Plasma lipid levels in healthy adults and in COVID-19 patients at hospital admission and six months later

Adults hospitalized with laboratory-confirmed COVID-19 gave EDTA plasma at admission and again at a scheduled visit six months later, and healthy age- and sex-matched adults were sampled over the same period. A targeted direct-injection tandem mass spectrometry panel quantified cholesteryl esters, phosphatidylcholines, lysophosphatidylcholines, glycerolipids and acylcarnitines. Post-acute symptoms that persist months after infection are known as long COVID.

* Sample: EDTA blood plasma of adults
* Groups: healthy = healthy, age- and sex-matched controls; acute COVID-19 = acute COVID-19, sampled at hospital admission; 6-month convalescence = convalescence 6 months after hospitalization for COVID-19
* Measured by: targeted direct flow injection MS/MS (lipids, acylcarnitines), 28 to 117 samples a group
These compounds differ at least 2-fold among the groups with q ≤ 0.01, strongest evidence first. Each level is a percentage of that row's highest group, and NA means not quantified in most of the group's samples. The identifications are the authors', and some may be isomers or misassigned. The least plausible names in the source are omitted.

compound,healthy,acute COVID-19,6-month convalescence
LPC 14:0,65,38,100
CE 14:0,88,40,100
TG 18:1_30:1,79,40,100
TG 18:2_30:1,78,39,100
PC 34:4,97,47,100
TG 18:2_28:0,81,34,100
TG 14:0_34:3,56,40,100
TG 18:1_30:2,83,44,100
TG 18:3_30:0,71,41,100
CE 18:3,100,50,98
TG 18:0_30:1,84,42,100
PC O-34:3,100,44,87
CE 20:5,65,41,100
LPC 18:2,100,49,88
CE 14:1,100,42,88
TG 16:0_32:3,97,50,100
CE 17:0,100,48,84
TG 18:1_36:2,45,100,95
TG 18:1_26:0,100,44,97
TG 16:0_30:2,100,47,96
TG 18:0_36:1,40,95,100
CAR 12:0,100,58,50

Triacylglycerols with short summed chains (for example TG 18:1_30:1 and TG 18:2_28:0), together with LPC 14:0 and CE 14:0, are lowest at admission and highest at six months, above the healthy level. In contrast, long-chain triacylglycerols such as TG 18:1_36:2 and TG 18:0_36:1 are high at both COVID-19 timepoints compared with healthy controls. Acutely ill patients differ in diet, fasting state and medication, all of which affect plasma triacylglycerols.